== Free amino acids in prototrophic Saccharomyces cerevisiae deletion strains grown in minimal glucose medium ==

Thousands of strains from a prototrophic haploid yeast deletion collection, each lacking one gene, were grown for 8 h in synthetic minimal medium with glucose and ammonium as the only carbon and nitrogen sources. Because the medium supplies no amino acids, every amino acid measured was made by the cells themselves. Cells were extracted in hot ethanol, and free amino acids were quantified by targeted HILIC LC-MS/MS against authentic standards. The profile here pools all strains, so it reflects the library as a whole rather than any single deletion.

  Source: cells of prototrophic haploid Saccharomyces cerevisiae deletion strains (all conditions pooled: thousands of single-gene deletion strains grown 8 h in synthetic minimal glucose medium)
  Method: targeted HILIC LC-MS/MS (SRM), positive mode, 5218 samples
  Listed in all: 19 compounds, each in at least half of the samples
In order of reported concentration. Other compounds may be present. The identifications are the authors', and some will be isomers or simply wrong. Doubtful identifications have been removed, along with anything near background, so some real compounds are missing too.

  Glutamine
  Glutamic acid
  Alanine
  Aspartic acid
  Histidine
  Threonine
  Arginine
  Tyrosine
  Serine
  Glycine
  Valine
  Asparagine
  Proline
  Lysine
  Isoleucine
  Phenylalanine
  Leucine
  Methionine
  Tryptophan

Glutamine and glutamate lead the list by a wide margin. This fits their role as the entry points for ammonium assimilation, which supply nitrogen to the other amino acids. Tryptophan, methionine, leucine and phenylalanine are among the least abundant.